Title: Serum lipids after faecal microbiota transplantation in 4-month-old APP/PS1 mice

APP/PS1 mice carry mutant human APP and presenilin-1 transgenes and develop amyloid pathology, modelling Alzheimer's disease. In this study, faecal microbiota transplantation was part of experiments testing whether gut microbes linked to walnut protein hydrolysate feeding, and the lysophospholipid LPC 18:2, carry its memory benefits. The sample records do not state the donor details. Serum lipids of recipient mice were compared with those of untreated APP/PS1 controls by C18 lipidomics in negative ion mode.

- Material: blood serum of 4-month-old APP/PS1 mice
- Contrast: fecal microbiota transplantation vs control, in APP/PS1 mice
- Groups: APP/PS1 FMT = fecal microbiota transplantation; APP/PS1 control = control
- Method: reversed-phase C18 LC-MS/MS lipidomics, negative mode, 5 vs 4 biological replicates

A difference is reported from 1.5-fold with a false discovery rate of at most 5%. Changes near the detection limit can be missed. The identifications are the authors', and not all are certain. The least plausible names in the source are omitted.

Of 158 compounds compared, 1 was higher and none lower in “APP/PS1 FMT” than in “APP/PS1 control”.

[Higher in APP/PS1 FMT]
- LPC 15:0 — 1.5-fold

LPC 15:0, a lysophosphatidylcholine with an odd-chain 15:0 acyl group, rose modestly (about 1.5-fold). Odd-chain fatty acids come largely from diet and microbial sources.